**PS 18:0_22:6**

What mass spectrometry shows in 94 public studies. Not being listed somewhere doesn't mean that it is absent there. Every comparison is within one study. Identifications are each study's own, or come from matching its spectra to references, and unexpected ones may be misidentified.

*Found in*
liver (Mus musculus) | 14 studies
heart (Mus musculus) | 8 studies
colon (Mus musculus) | 3 studies
brain (Mus musculus) | 3 studies
HepG2 cells (Homo sapiens) | 2 studies
skin (Mus musculus) | 2 studies
coelomic fluid (Azumapecten farreri) | 1 study
lung (Canis lupus familiaris) | 1 study
lung (Canis lupus familiaris with Toxocara canis) | 1 study
semen (Capra hircus) | 1 study
CHO-K1 cells (Cricetulus griseus) | 1 study
intestinal contents (Cyprinus carpio) | 1 study
larva (Danio rerio) | 1 study
brain (Eleutheronema tetradactylum) | 1 study
epidermis (Epinephelus fuscoguttatus x Epinephelus lanceolatus) | 1 study
HCT116 cells (Homo sapiens) | 1 study
HL-60 cells (Homo sapiens) | 1 study
myometrium (Homo sapiens) | 1 study
MDA-MB-231 cells (Homo sapiens) | 1 study
iPSC-derived brain organoids (Homo sapiens) | 1 study
colorectal tumor (Homo sapiens) | 1 study
LIM1215 cells (Homo sapiens) | 1 study
stomach (Homo sapiens) | 1 study
NCI-H460 cells (Homo sapiens) | 1 study
HEC-1-B cells (Homo sapiens) | 1 study
seminal plasma (Homo sapiens) | 1 study
kidney (Homo sapiens) | 1 study
gingiva (Homo sapiens) | 1 study
meningioma (Homo sapiens) | 1 study
OVCAR-8 cells (Homo sapiens) | 1 study
786-O cells (Homo sapiens) | 1 study
cerebral cortex (Homo sapiens) | 1 study
PANC-1 cells (Homo sapiens) | 1 study
SW1990 cells (Homo sapiens) | 1 study
colon (Macaca fascicularis) | 1 study
lung (Mus musculus) | 1 study
striatum (Mus musculus) | 1 study
cancer-associated adipocytes (Mus musculus) | 1 study
sperm (Mus musculus) | 1 study
bone marrow-derived osteoclasts (Mus musculus) | 1 study
tumor-associated macrophages (Mus musculus) | 1 study
skin wound (Mus musculus) | 1 study
spleen B cells (Mus musculus) | 1 study
4T1 tumor (Mus musculus) | 1 study
skeletal muscle (Mus musculus) | 1 study
inguinal white adipose tissue (Mus musculus) | 1 study
tear fluid (Mus musculus) | 1 study
C2C12 cells (Mus musculus) | 1 study
hepatocytes (Mus musculus) | 1 study
gastrocnemius muscle (Mus musculus) | 1 study
liver tumor (Mus musculus) | 1 study
colon contents (Mus musculus) | 1 study
colon contents (Mus musculus with Toxoplasma gondii) | 1 study
subcutaneous adipose tissue (Mus musculus) | 1 study
intestinal contents (Mus musculus) | 1 study
intestinal contents (Mus musculus with Escherichia coli) | 1 study
kidney (Mus musculus) | 1 study
testis (Mus musculus) | 1 study
RAW264.7 cells (Mus musculus) | 1 study
glioma (Mus musculus) | 1 study
megakaryocytes (Mus musculus) | 1 study
cerebral cortex (Mus musculus) | 1 study
macrophages (Mus musculus) | 1 study
retina (Mus musculus) | 1 study
hippocampus (Mus musculus) | 1 study
alveolar macrophages (Mus musculus) | 1 study
longissimus dorsi muscle (Ovis aries) | 1 study
skeletal muscle satellite cells (Ovis aries) | 1 study
left ventricle (Papio anubis) | 1 study
gill (Penaeus vannamei) | 1 study
blood serum (Rattus norvegicus) | 1 study
hippocampus (Rattus norvegicus) | 1 study
cardiomyocytes (Rattus norvegicus) | 1 study
intestine (Seriola dumerili) | 1 study
liver (Sus scrofa) | 1 study

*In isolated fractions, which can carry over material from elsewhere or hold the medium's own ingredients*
glioblastoma stem cells, culture medium (Homo sapiens) | 1 study
glioblastoma stem cells, culture medium (Homo sapiens with Rattus norvegicus) | 1 study
brain, synaptic junctions (Mus musculus) | 1 study
brain organoids, culture medium (Rattus norvegicus) | 1 study
brain, crude synaptosomal fraction (Rattus norvegicus) | 1 study
brain, synaptosomes (Rattus norvegicus) | 1 study
brain, synaptic junctions (Rattus norvegicus) | 1 study

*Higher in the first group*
colonic contents of female C57BL/6J mice | acute Toxoplasma gondii ME49 infection (day 10) vs PBS-gavaged uninfected | 4.3× (n=6)

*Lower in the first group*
colon tissue of mice | pre-IBD (high-fat diet plus antibiotics) vs healthy control | 2.2× (n=6)
human HepG2 hepatoma cells | palmitate (0.25 mM, 24 h) vs untreated | 1.6× (n=3)
kidneys of 8-month-old female C57BL/6J mice | high-fat diet vs normal control chow | 1.6× (n=3)
liver of mice | methionine-choline deficient diet vs control diet | 5.2× (n=6)
megakaryocytes from bone marrow of C57BL/6J mice | FSG67 vs DMSO vehicle, both 7 days with thrombopoietin | 1.7× (n=3)
megakaryocytes from bone marrow of C57BL/6J mice | Triacsin C vs DMSO vehicle, both 7 days with thrombopoietin | 1.7× (n=3)